UDP-glucuronic acid

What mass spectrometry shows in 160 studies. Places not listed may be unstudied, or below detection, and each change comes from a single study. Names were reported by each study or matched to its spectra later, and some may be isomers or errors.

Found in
• liver (Mus musculus): 12 studies
• blood (Homo sapiens): 7 studies
• heart (Mus musculus): 7 studies
• blood plasma (Homo sapiens): 3 studies
• red blood cells (Homo sapiens): 3 studies
• brain (Mus musculus): 3 studies
• bone marrow-derived macrophages (Mus musculus): 3 studies
• head (Drosophila melanogaster): 2 studies
• liver (Eleutheronema tetradactylum): 2 studies
• cultured cells (Escherichia coli): 2 studies
• MDA-MB-231 cells (Homo sapiens): 2 studies
• A549 cells (Homo sapiens): 2 studies
• AGS cells (Homo sapiens): 2 studies
• breast milk (Homo sapiens): 2 studies
• RAW264.7 cells (Mus musculus): 2 studies
• tumor-associated macrophages (Mus musculus): 2 studies
• gastrocnemius muscle (Mus musculus): 2 studies
• liver tumor (Mus musculus): 2 studies
• cerebral cortex (Mus musculus): 2 studies
• quadriceps muscle (Mus musculus): 2 studies
• liver (Oncorhynchus mykiss): 2 studies
• cultured cells (Acidithiobacillus ferrooxidans): 1 study
• embryo (Anopheles gambiae): 1 study
• hindgut (Apis mellifera): 1 study
• leaf (Avena sativa): 1 study
• brain (Bombus terrestris): 1 study
• hemolymph (Bombus terrestris): 1 study
• midgut (Bombyx mori): 1 study
• whole organism (Bombyx mori): 1 study
• whole larva (Bombyx mori): 1 study
• milk (Bos grunniens): 1 study
• MDBK cells (Bos taurus): 1 study
• milk (Bos taurus): 1 study
• milk (Bubalus bubalis): 1 study
• leaf (Camellia sinensis): 1 study
• milk (Camelus bactrianus): 1 study
• milk (Capra hircus): 1 study
• uterus (Capra hircus): 1 study
• shoot apical meristem (Carica papaya): 1 study
• cultured cells (Comamonas testosteroni): 1 study
• CHO cells (Cricetulus griseus): 1 study
• root (Cucurbita pepo): 1 study
• intestinal contents (Cyprinus carpio): 1 study
• larva (Danio rerio): 1 study
• muscle (Drosophila melanogaster): 1 study
• brain (Eleutheronema tetradactylum): 1 study
• intestine (Eleutheronema tetradactylum): 1 study
• milk (Equus asinus): 1 study
• hepatopancreas (Eriocheir sinensis): 1 study
• fruit (Fragaria × ananassa): 1 study
• liver (Gallus gallus): 1 study
• subcutaneous adipose tissue (Gallus gallus domesticus): 1 study
• HEK293 cells (Homo sapiens): 1 study
• liver (Homo sapiens): 1 study
• HONE-1 cells (Homo sapiens): 1 study
• HL-60 cells (Homo sapiens): 1 study
• HCCLM3 cells (Homo sapiens): 1 study
• HAP1 cells (Homo sapiens): 1 study
• HepG2 cells (Homo sapiens): 1 study
• vagina (Homo sapiens): 1 study
• brain organoids (Homo sapiens): 1 study
• HCT116 cells (Homo sapiens): 1 study
• Huh7 cells (Homo sapiens): 1 study
• H1792 cells (Homo sapiens): 1 study
• U2OS cells (Homo sapiens): 1 study
• engineered heart tissue (Homo sapiens): 1 study
• monocytes (Homo sapiens): 1 study
• CD14+ monocytes (Homo sapiens): 1 study
• A549 cells (Homo sapiens with Alphainfluenzavirus influenzae): 1 study
• pluripotent stem cells (Homo sapiens): 1 study
• definitive endoderm (Homo sapiens): 1 study
• Hep3B cells (Homo sapiens): 1 study
• podocytes (Homo sapiens): 1 study
• SH-SY5Y cells (Homo sapiens): 1 study
• A2780/DDP cells (Homo sapiens): 1 study
• iPSC-derived neurons (Homo sapiens): 1 study
• bronchial epithelial lining fluid (Homo sapiens): 1 study
• Ramos cells (Homo sapiens): 1 study
• saliva (Homo sapiens): 1 study
• PC-3M cells (Homo sapiens): 1 study
• HEK293T cells (Homo sapiens): 1 study
• patient-derived xenograft tumor (Homo sapiens with Mus musculus): 1 study
• breast tumor (Homo sapiens): 1 study
• leukocytes (Homo sapiens): 1 study
• SCC13 cells (Homo sapiens): 1 study
• MCF-7 cells (Homo sapiens): 1 study
• NCI-H295R cells (Homo sapiens): 1 study
• milk (Homo sapiens): 1 study
• small cell lung cancer cells (Homo sapiens): 1 study
• Lu-139 xenograft tumor (Homo sapiens with Mus musculus): 1 study
• xenograft tumor (Homo sapiens with Mus musculus): 1 study
• glioblastoma xenograft (Homo sapiens with Mus musculus): 1 study
• H9 embryonic stem cells (Homo sapiens): 1 study
• regulatory T cells (Homo sapiens): 1 study
• ascending aorta (Homo sapiens): 1 study
• colorectum (Homo sapiens): 1 study
• pancreas (Homo sapiens): 1 study
• Panc 10.05 cells (Homo sapiens): 1 study
• ISE6 cells (Ixodes scapularis): 1 study
• ISE6 cells (Ixodes scapularis with Anaplasma phagocytophilum): 1 study
• ISE6 cells (Ixodes scapularis with Borrelia burgdorferi): 1 study
• ISE6 cells (Ixodes scapularis with Rickettsia buchneri): 1 study
• mycelium (Kitasatospora aureofaciens): 1 study
• cultured cells (Klebsiella pneumoniae): 1 study
• colon (Macaca fascicularis): 1 study
• bone marrow-derived dendritic cells (Mus musculus): 1 study
• feces (Mus musculus): 1 study
• skin (Mus musculus): 1 study
• blood (Mus musculus): 1 study
• placenta (Mus musculus): 1 study
• stomach (Mus musculus): 1 study
• C2C12 cells (Mus musculus): 1 study
• heart left ventricle (Mus musculus): 1 study
• medial prefrontal cortex (Mus musculus): 1 study
• 4T1 tumor (Mus musculus): 1 study
• MSIE cells (Mus musculus): 1 study
• MC3T3-E1 cells (Mus musculus): 1 study
• colorectal tumor (Mus musculus): 1 study
• lung (Mus musculus): 1 study
• proximal tubular epithelial cells (Mus musculus): 1 study
• J2 macrophages (Mus musculus): 1 study
• J2 macrophages (Mus musculus with Cowpox virus): 1 study
• lens (Mus musculus): 1 study
• lens fiber cells (Mus musculus): 1 study
• epididymal white adipose tissue (Mus musculus): 1 study
• skeletal muscle (Mus musculus): 1 study
• visceral white adipose tissue (Mus musculus): 1 study
• embryonic stem cells (Mus musculus): 1 study
• prostate (Mus musculus): 1 study
• entorhinal cortex (Mus musculus): 1 study
• primary visual cortex (Mus musculus): 1 study
• embryonic fibroblasts (Mus musculus): 1 study
• macrophages (Mus musculus): 1 study
• striatum (Mus musculus): 1 study
• bone marrow stromal cells (Mus musculus): 1 study
• abdominal aorta (Oryctolagus cuniculus): 1 study
• longissimus dorsi muscle (Ovis aries): 1 study
• milk (Ovis aries): 1 study
• rhizome (Paris polyphylla): 1 study
• cultured cells (Pseudomonas aeruginosa): 1 study
• kidney (Rattus norvegicus): 1 study
• INS-1 cells (Rattus norvegicus): 1 study
• liver (Rattus norvegicus): 1 study
• NRK-49F cells (Rattus norvegicus): 1 study
• cultured cells (Roseovarius nubinhibens): 1 study
• cultured cells (Salmonella enterica): 1 study
• cultured cells (Streptococcus pneumoniae): 1 study
• cultured cells (Streptomyces virginiae): 1 study
• immature Sertoli cells (Sus scrofa): 1 study
• heart (Sus scrofa): 1 study
• milk (Sus scrofa): 1 study
• IPEC-J2 cells (Sus scrofa): 1 study
• IPEC-J2 cells (Sus scrofa with Porcine epidemic diarrhea virus): 1 study
• IPEC-J2 cells (Sus scrofa with Rotavirus A): 1 study
• IPEC-J2 cells (Sus scrofa with Rotavirus A with Porcine epidemic diarrhea virus): 1 study
• hindgut (microbial community with Bombus terrestris): 1 study

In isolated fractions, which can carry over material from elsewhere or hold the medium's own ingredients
• cultured cells, outer membrane vesicles (Escherichia coli): 1 study
• PANC-1 cells, culture medium (Homo sapiens): 1 study
• red blood cells, erythrocytes (Homo sapiens): 1 study

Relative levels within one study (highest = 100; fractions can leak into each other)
• Homo sapiens: red blood cells 100, blood 64, blood plasma 9
• Homo sapiens: red blood cells 100, blood 94, blood plasma 3

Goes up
• podophyllotoxin (20 mg/kg/day) vs control, in serum of Sprague-Dawley rats: 4.1x (n=7)
• LPS (6 h) vs unstimulated, in bone marrow-derived macrophages from male C57BL/6 mice, differentiated with L929-conditioned medium: 2.8x (n=4)
• LPS (6 h) vs none, both IFN-γ-primed, in bone marrow-derived macrophages from male C57BL/6 mice, differentiated with L929-conditioned medium: 2.6x (n=4)
• tumour vs adjacent normal tissue, patients over 65, in breast tissue from women with hormone receptor-positive invasive breast cancer: 11x (n=9)
• cowpox virus infection (MOI 0.5, 24 h) vs uninfected, in immortalized mouse J2 macrophages: 2.4x (n=6)
• carbon tetrachloride-induced acute liver injury vs olive oil control, in liver of male C57BL/6J mice: 1.8x (n=7)
• high-fat high-sucrose diet vs low-fat low-sucrose diet, in liver of C57BL/6 mice: 3.8x (n=8)
• KMT9α siRNA knockdown vs control siRNA (72 h), in human PC-3M prostate cancer cells: 1.7x (n=6)

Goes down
• Newcastle disease virus infection (MOI 3, 24 h) vs mock, in human A549 lung carcinoma cells: 4.3x (n=5)
• thoracic aortic aneurysm vs non-diseased aorta, in surgically resected human ascending aorta tissue: 1.8x (n=21)
• embryonic day 19.5 vs 15.5, in brain of mouse embryos in late gestation: 1.6x (n=6)
• postnatal day 56 vs postnatal day 21, vehicle-treated, in mid-brain segment including basal ganglia of C57BL/6 mice: 1.8x (n=6)
• 200 µM resveratrol (4 h) vs untreated, in myotubes differentiated in culture from mouse C2C12 myoblasts: 3.2x (n=3)
• confrontation culture with fungal pathogen vs KH13 grown alone, in mycelium of Streptomyces strain KH13 (Streptomyces virginiae) scraped from CPDA plates: 8.1x (n=3)
• control purified diet vs chow, in feces of mice: 3.9x (n=5)
• PRODH knockdown vs scrambled shRNA, naive state (RSeT), in human H9 embryonic stem cells: 1.8x (n=6)
• phenanthrene-9,10-dione (2 h) vs DMSO vehicle, in human Hep-G2 hepatoblastoma cells: 7.5x (n=4)
• FCCP (2 h) vs DMSO vehicle, in human Hep-G2 hepatoblastoma cells: 2.3x (n=4)
• menadione (2 h) vs DMSO vehicle, in human Hep-G2 hepatoblastoma cells: 2.6x (n=4)
• antimycin A (2 h) vs DMSO vehicle, in human Hep-G2 hepatoblastoma cells: 2.1x (n=4)
• embryonic day 19.5 vs 15.5, in liver of mouse embryos in late gestation: 1.7x (n=6)
• lethal-dose etomidate vs control, in right hepatic lobe of mice: 15x (n=5)
• mild to moderate hepatic steatosis vs healthy liver, in liver of 90-week-old Rhode Island Red hens: 8.1x (n=7)
• severe hepatic steatosis vs healthy liver, in liver of 90-week-old Rhode Island Red hens: 9x (n=7)
• niacin-free diet vs normal diet, both with GNE-617, in subcutaneous xenograft tumors of human Lu-139 small cell lung cancer cells in NOG mice: 4.5x (n=4)
• GNE-617 vs untreated, both on niacin-free diet, in subcutaneous xenograft tumors of human Lu-139 small cell lung cancer cells in NOG mice: 3.8x (n=4)
• Hi-MYC vs wild type, both on control diet, in dorsolateral prostate lobes of 24-week-old FVB mice: 1.6x (n=6)
• oligomycin (1 µM overnight) vs untreated, BCR knockout, in human Ramos Burkitt lymphoma cells: 1.7x (n=4)
• BCR knockout vs wild type, both with oligomycin (1 µM overnight), in human Ramos Burkitt lymphoma cells: 1.9x (n=4)
• NAMPT inhibitor FK866 (48 h) vs untreated, in human small cell lung cancer cell lines (87-5, NCI-H209, Lu-139, MS-1): 2.5x (n=4)
• GNE-617 (collected day 5) vs no inhibitor, both on niacin-free diet, in Lu-139 small cell lung carcinoma xenograft tumours grown subcutaneously in NOG mice: 2.5x (n=5)
• GNE-617 (collected day 7) vs no inhibitor, both on niacin-free diet, in Lu-139 small cell lung carcinoma xenograft tumours grown subcutaneously in NOG mice: 3.7x (n=5)

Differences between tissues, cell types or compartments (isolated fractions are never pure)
• plasma vs whole blood, in Homo sapiens: 14x lower (n=4)
• red blood cells vs plasma, after 10 h fasting, in Homo sapiens: 12x higher (n=4)
• red blood cells vs plasma, in Homo sapiens: 5.9x higher (n=3)
• red blood cell fraction vs plasma, in Homo sapiens: 36x higher (n=4)